# Fecal bile acids in mice on a fatty-liver-inducing high-fat diet versus normal diet

Mice were fed either a high-fat diet used to induce non-alcoholic fatty liver disease or a normal diet, without any bacterial treatment. After eight weeks, fresh feces were collected and bile acids were measured with a targeted LC-MS/MS panel. Dietary fat stimulates bile secretion, and bile acids that escape reabsorption in the intestine are excreted in the feces, where gut bacteria modify them.

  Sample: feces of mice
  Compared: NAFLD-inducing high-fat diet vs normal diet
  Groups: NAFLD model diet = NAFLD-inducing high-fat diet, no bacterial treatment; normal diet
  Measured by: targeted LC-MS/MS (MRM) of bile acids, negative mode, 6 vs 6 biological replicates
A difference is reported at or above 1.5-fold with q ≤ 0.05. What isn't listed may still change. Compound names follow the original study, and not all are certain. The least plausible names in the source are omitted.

Of 53 compounds compared, 30 were higher and none lower in “NAFLD model diet” than in “normal diet”.

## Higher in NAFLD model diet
Taurohyocholic acid: 10x, q=0.02; Chenodeoxycholic acid: 8.3x, q=0.02; Taurocholic acid 3-sulfate: 7.4x, q=0.01; 23-Nordeoxycholic acid: 6.3x, q=0.004; Ursocholic acid: 5.4x, q=0.04; Glycocholic acid: 5.3x, q=0.01; Tauro-omega-muricholic acid: 4.9x, q=0.009; Isoursodeoxycholic acid: 4.7x, q=0.009; beta-Muricholic acid: 4.7x, q=0.02; 7,12-Diketolithocholic acid: 4.6x, q=0.04; Chenodeoxycholic acid 3-sulfate: 4.6x, q=0.04; Murideoxycholic acid: 4.5x, q=0.01; Glycodeoxycholic acid: 4.3x, q=0.03; 3beta-Cholic acid: 4x, q=0.03; Tauro-alpha-muricholic acid: 4x, q=0.01; Taurodeoxycholic acid: 4x, q=0.01; Tauroursodeoxycholic acid: 3.7x, q=0.009; Taurocholic acid: 3.6x, q=0.009; alpha-Muricholic acid: 3.6x, q=0.04; Hyocholic acid: 3.6x, q=0.05; 7-Ketolithocholic acid: 3.5x, q=0.01; Glycolithocholic acid: 3.3x, q=0.05; omega-Muricholic acid: 3x, q=0.03; Isochenodeoxycholic acid: 3x, q=0.009; Tauro-beta-muricholic acid: 3x, q=0.02; Taurochenodeoxycholic acid: 2.8x, q=0.01; Taurohyodeoxycholic acid: 2.7x, q=0.02; Allocholic acid: 2.6x, q=0.04; Taurolithocholic acid: 2.6x, q=0.02; Hyodeoxycholic acid: 2.5x, q=0.04.

The increases are broad. They span primary bile acids such as chenodeoxycholic acid, taurine and glycine conjugates, sulfated species, and bacterially modified muricholic and keto bile acids. Values are per fecal mass, so changes in stool composition on the high-fat diet may contribute alongside greater bile acid output.